# PC P-18:0_20:4

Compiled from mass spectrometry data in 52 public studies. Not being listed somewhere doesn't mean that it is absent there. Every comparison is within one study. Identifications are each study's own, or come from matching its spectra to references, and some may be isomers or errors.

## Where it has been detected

- blood plasma (Homo sapiens) | 7 studies
- blood serum (Homo sapiens) | 6 studies
- liver (Mus musculus) | 6 studies
- blood serum (Mus musculus) | 6 studies
- blood serum (Rattus norvegicus) | 2 studies
- skin (Anas platyrhynchos) | 1 study
- blood serum (Canis lupus familiaris) | 1 study
- liver (Canis lupus familiaris) | 1 study
- blood plasma (Gallus gallus) | 1 study
- blood plasma (Gallus gallus with Mycoplasma synoviae) | 1 study
- liver (Gallus gallus) | 1 study
- liver (Homo sapiens) | 1 study
- HL-60 cells (Homo sapiens) | 1 study
- HCT116 cells (Homo sapiens) | 1 study
- diabetic foot ulcer (Homo sapiens with Staphylococcus aureus) | 1 study
- tear fluid (Homo sapiens) | 1 study
- gastric cancer cell lines (Homo sapiens) | 1 study
- breast (Homo sapiens) | 1 study
- saliva (Homo sapiens) | 1 study
- regulatory T cells (Homo sapiens) | 1 study
- bone marrow mesenchymal stromal cells (Mus musculus) | 1 study
- cecal contents (Mus musculus) | 1 study
- blood plasma (Mus musculus) | 1 study
- MSIE cells (Mus musculus) | 1 study
- colon (Mus musculus) | 1 study
- heart (Mus musculus) | 1 study
- stomach (Mus musculus) | 1 study
- RAW264.7 cells (Mus musculus) | 1 study
- blood plasma (Rattus norvegicus) | 1 study
- oocytes (Sus scrofa) | 1 study
- blood serum (Sus scrofa) | 1 study

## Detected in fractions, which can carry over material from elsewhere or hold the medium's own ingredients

- PANC-1 cells, culture medium (Homo sapiens) | 1 study